## Polar metabolites in human carotid plaques from asymptomatic stenosis (reversed-phase LC-MS, positive mode)

Carotid atherosclerotic plaques were taken at endarterectomy from patients whose stenosis had caused no stroke or transient ischaemic attack in the previous six months. The region of each plaque judged most at risk was solubilized, normalized by protein content, extracted with methanol and analysed by untargeted reversed-phase LC-MS in positive ion mode, with peak heights as semi-quantitative values.

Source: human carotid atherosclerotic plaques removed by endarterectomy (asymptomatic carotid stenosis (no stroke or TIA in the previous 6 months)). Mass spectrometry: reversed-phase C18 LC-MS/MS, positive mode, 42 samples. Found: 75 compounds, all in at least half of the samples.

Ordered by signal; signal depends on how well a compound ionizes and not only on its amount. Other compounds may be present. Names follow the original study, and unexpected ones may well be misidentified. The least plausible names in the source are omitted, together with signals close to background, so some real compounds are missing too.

molecule,detected in
Choline,42/42
CAR 2:0,42/42
Creatine,42/42
Valine,42/42
Proline,42/42
Carnitine,42/42
Leucine,42/42
Hypoxanthine,42/42
Stachydrine,42/42
LPC 16:0,42/42
Creatinine,42/42
Phenylalanine,42/42
Glycerophosphocholine,42/42
Glutamic acid,42/42
Tryptophan,42/42
Methionine,42/42
Lysine,42/42
LPC 18:1,42/42
Tyrosine,41/42
Guanine,42/42
Nicotinamide,42/42
Arginine,42/42
Deoxycarnitine,42/42
ADMA,42/42
Alanine,42/42
Glutamine,42/42
Spermidine,42/42
Pipecolic acid,42/42
1-Methylnicotinamide,42/42
Citric acid,42/42
LPE 18:0,42/42
Threonine,42/42
Phosphate,42/42
Pro-Leu,42/42
Phosphocholine,42/42
Taurine,42/42
CAR 18:1,42/42
CAR 16:0,42/42
"1,5-Anhydroglucitol",42/42
Histidine,42/42
LPE 18:1,42/42
Ornithine,42/42
CAR 18:0,42/42
Inosine,40/42
Serine,42/42
LPE 16:0,42/42
Phosphoethanolamine,42/42
LPC 16:1,42/42
AMP,41/42
Asparagine,42/42
Uridine,42/42
CAR 4:0,42/42
Glycerol 3-phosphate,42/42
Adenine,41/42
Adenosine,41/42
Citrulline,42/42
Phenylacetylglutamine,41/42
LPC 14:0,42/42
Cytidine,41/42
CAR 10:0,42/42
Methylhistidine,41/42
Guanidoacetic acid,42/42
Caffeine,38/42
Paraxanthine or Theobromine or Theophylline,42/42
CAR 8:0,42/42
Sphinganine,42/42
CAR 14:0,39/42
Pantothenic acid,42/42
Cer 18:1;O2/16:0,38/42
Ketocholesterol,42/42
Guanosine,39/42
Putrescine,42/42
CAR 12:0,42/42
Hippuric acid,39/42
N1-Methyl-2-pyridone-5-carboxamide or N1-Methyl-4-pyridone-3-carboxamide,40/42

Choline, acetylcarnitine and creatine lead the list, followed by amino acids and carnitine. A series of acylcarnitines from short to long chains is detected, as are diet-derived compounds including stachydrine, caffeine and a dimethylxanthine, which reach the plaque from the bloodstream.